Title: TG 20:4_34:2

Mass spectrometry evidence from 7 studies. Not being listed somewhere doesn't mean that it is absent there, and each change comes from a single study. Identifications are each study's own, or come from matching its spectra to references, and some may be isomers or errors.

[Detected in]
N/TERT-1 cells (Homo sapiens)	1 study
786-O xenograft tumor (Homo sapiens with Mus musculus)	1 study
blood serum (Homo sapiens)	1 study
blood plasma (Homo sapiens)	1 study
breast cancer cell lines (Homo sapiens)	1 study
EO771 cells (Mus musculus)	1 study
blubber (Tursiops truncatus)	1 study

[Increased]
acute COVID-19 (at hospital admission) vs healthy controls, in EDTA blood plasma of adults: 1.6-fold (n=28)
palmitoleic acid (5 µM, 2 days) vs DMSO, in mouse EO771 breast cancer cells: 36-fold (n=3)